**Thr-Thr**

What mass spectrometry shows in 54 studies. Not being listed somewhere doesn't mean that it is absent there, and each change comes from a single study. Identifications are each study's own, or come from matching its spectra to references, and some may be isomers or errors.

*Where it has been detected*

- feces (Homo sapiens) [7 studies]
- feces (Mus musculus) [7 studies]
- colon contents (Mus musculus) [4 studies]
- rumen fluid (Capra hircus) [2 studies]
- liver (Eleutheronema tetradactylum) [2 studies]
- cecal contents (Gallus gallus) [2 studies]
- intestinal contents (Larimichthys crocea) [2 studies]
- cecal contents (Mus musculus) [2 studies]
- longissimus dorsi muscle (Ovis aries) [2 studies]
- intestinal contents (Acrossocheilus fasciatus) [1 study]
- salivary gland (Aedes aegypti) [1 study]
- whole body (Anopheles coluzzii with Plasmodium falciparum) [1 study]
- leaf (Avena sativa) [1 study]
- jejunal contents (Bos taurus) [1 study]
- intestinal contents (Cyprinus carpio) [1 study]
- larva (Danio rerio) [1 study]
- jejunal contents (Gallus gallus) [1 study]
- vagina (Homo sapiens) [1 study]
- colon (Macaca fascicularis) [1 study]
- tumor-associated macrophages (Mus musculus) [1 study]
- colonic contents (Mus musculus) [1 study]
- intestinal contents (Mus musculus) [1 study]
- intestinal contents (Mus musculus with Escherichia coli) [1 study]
- bone marrow-derived macrophages (Mus musculus) [1 study]
- colonic contents (Ovis aries) [1 study]
- rhizome (Paris fargesii) [1 study]
- rhizome (Paris forrestii) [1 study]
- rhizome (Paris polyphylla) [1 study]
- rhizome (Paris polyphylla var. yunnanensis) [1 study]
- gill (Penaeus vannamei) [1 study]
- cecal contents (Rattus norvegicus) [1 study]
- intestinal contents (Siniperca chuatsi) [1 study]
- cultured cells (Streptomyces clavuligerus) [1 study]

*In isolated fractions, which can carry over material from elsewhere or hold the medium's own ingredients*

- cell suspension culture, soluble fraction (Arabidopsis thaliana) [1 study]
- cultured cells, culture medium (Enterococcus faecium) [1 study]
- cultured cells, outer membrane vesicles (Lactococcus lactis) [1 study]
- cultured cells, culture medium (Limosilactobacillus fermentum) [1 study]

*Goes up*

- rich (0.8%) vs low (0.4%) soybean peptone medium, 24 h — mycelium of Streptomyces clavuligerus F613-1 from shake-flask fermentation — 2x (n=6)
- high-fat diet vs control diet — feces of mice — 3.4x (n=3)